**Mid-trimester plasma metabolites in pregnant women without polycystic ovary syndrome who delivered preterm or at term**

Blood plasma was collected at 24–28 weeks of gestation from pregnant women without polycystic ovary syndrome. The women were later grouped by whether they delivered preterm or at term, so the sample was taken before the outcome was known. Less polar metabolites, including bile acids and fatty acids, were measured by targeted reversed-phase LC with multiple reaction monitoring against authentic standards.

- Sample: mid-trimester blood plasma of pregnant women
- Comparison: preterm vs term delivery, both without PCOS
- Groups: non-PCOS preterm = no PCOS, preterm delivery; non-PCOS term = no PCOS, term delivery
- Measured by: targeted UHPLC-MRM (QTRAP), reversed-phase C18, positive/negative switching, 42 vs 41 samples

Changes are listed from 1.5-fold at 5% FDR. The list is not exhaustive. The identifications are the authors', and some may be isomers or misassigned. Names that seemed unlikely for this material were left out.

Of 74 compounds tested, 4 were higher and 1 lower in “non-PCOS preterm” than in “non-PCOS term”.

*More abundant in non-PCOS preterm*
Taurochenodeoxycholic acid: 2x, 32/42 agree; Taurodeoxycholic acid: 1.9x, 31/42 agree; alpha-Linolenic acid: 1.6x, 30/42 agree; gamma-Linolenic acid: 1.5x, 35/42 agree.

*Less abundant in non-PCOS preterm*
5'-Methylthioadenosine: 1.6x, 32/42 agree.

Two taurine-conjugated bile acids, taurochenodeoxycholic and taurodeoxycholic acid, are higher in women who later delivered preterm, as are alpha- and gamma-linolenic acid. 5'-Methylthioadenosine, a by-product of polyamine synthesis, is lower. Raised circulating bile acids are the hallmark of intrahepatic cholestasis of pregnancy, a known cause of preterm delivery, but these groups were not defined by that diagnosis.